## PE O-18:0_16:0

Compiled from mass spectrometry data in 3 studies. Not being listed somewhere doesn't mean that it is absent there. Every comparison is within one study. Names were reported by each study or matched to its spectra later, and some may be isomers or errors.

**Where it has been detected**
- breast cancer cell lines (Homo sapiens); 1 study
- testis (Mus musculus); 1 study
- blubber (Tursiops truncatus); 1 study